== Metabolite levels across three developmental stages of Dioscorea polystachya bulbils, negative-mode LC-MS ==

Chinese yam bulbils are axillary storage organs that grow from initiation through expansion to maturation, filling with starch as they develop. Field-grown Tiegun yam bulbils were sampled at 70 (initiation), 115 (expansion) and about 175–180 (maturation) days after planting, and equal-weight portions of frozen tissue were extracted and profiled by untargeted reversed-phase LC-MS in negative ion mode.

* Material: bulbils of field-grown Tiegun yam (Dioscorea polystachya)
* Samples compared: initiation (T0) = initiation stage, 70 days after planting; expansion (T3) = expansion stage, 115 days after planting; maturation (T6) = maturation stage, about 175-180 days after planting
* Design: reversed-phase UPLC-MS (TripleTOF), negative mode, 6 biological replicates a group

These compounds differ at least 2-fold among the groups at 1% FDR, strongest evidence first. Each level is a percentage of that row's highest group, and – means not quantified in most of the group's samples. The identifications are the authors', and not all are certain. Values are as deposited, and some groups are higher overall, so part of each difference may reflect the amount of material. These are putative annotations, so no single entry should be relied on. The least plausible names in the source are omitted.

* Leu-Pro  initiation (T0) = 100, expansion (T3) = 2, maturation (T6) = 2
* Diosgenin 3-[glucosyl-(1->4)-rhamnosyl-(1->4)-glucoside]  initiation (T0) = 100, expansion (T3) = 11, maturation (T6) = 2
* Ile-Ser  initiation (T0) = 100, expansion (T3) = 11, maturation (T6) = 6
* Asp-Leu  initiation (T0) = 100, expansion (T3) = 17, maturation (T6) = 6
* Succinic acid  initiation (T0) = 100, expansion (T3) = 39, maturation (T6) = 6
* UDP-glucose  initiation (T0) = 8, expansion (T3) = 100, maturation (T6) = 41
* Met-Leu  initiation (T0) = 100, expansion (T3) = 25, maturation (T6) = 8
* Thr-Ile  initiation (T0) = 100, expansion (T3) = 45, maturation (T6) = 18
* LPC 18:2  initiation (T0) = 28, expansion (T3) = 100, maturation (T6) = 64
* DGMG 18:3  initiation (T0) = 71, expansion (T3) = 50, maturation (T6) = 100
* Serine  initiation (T0) = 48, expansion (T3) = 96, maturation (T6) = 100

Most short dipeptides, succinic acid and the diosgenin glycoside are highest at initiation and decline steeply later. UDP-glucose, a sugar-nucleotide donor used in sucrose and cell-wall synthesis, peaks at expansion. Because samples were taken by weight, accumulating storage starch in older bulbils may dilute other metabolites.